# Root metabolites of alfalfa (Medicago sativa) cultivar WL168 one day after rewatering following drought

Seedlings of the drought-resistant alfalfa cultivar WL168 were droughted for 7 days, until soil relative water content reached 12-15%. They were then rewatered for 1 day to 70-80%. Their roots were compared with those of plants sampled at the end of the drought, using untargeted reverse-phase UPLC-QTOF mass spectrometry in positive ion mode.

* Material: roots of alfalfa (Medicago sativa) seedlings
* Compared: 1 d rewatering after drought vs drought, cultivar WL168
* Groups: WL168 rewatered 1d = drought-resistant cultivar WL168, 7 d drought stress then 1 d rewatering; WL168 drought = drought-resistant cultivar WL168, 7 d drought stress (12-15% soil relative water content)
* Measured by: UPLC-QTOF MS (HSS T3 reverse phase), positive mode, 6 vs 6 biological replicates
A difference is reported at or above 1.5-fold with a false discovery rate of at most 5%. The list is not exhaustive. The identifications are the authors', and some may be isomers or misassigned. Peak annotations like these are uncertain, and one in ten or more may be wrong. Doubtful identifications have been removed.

Of 25 compounds tested, 6 were higher and 1 lower in “WL168 rewatered 1d” than in “WL168 drought”.

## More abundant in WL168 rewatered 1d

| name | fold | consistent replicates |
| --- | --- | --- |
| Liquiritigenin | 11× | 6/6 |
| Pyroglutamic acid | 5.5× | 6/6 |
| Formononetin 7-O-(6-O-malonyl-beta-glucoside) | 4.3× | 6/6 |
| LPE 18:2 | 3.9× | 6/6 |
| Ononin | 2.5× | 6/6 |
| Coumestrol | 1.7× | 6/6 |

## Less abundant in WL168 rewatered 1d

| metabolite | fold | consistent replicates |
| --- | --- | --- |
| Guanine | 1.8× | 6/6 |

One day of rewatering is marked by a rise in isoflavonoid pathway compounds, led by liquiritigenin. Formononetin malonylglucoside, ononin and coumestrol also increase. Pyroglutamic acid and LPE 18:2 rise as well.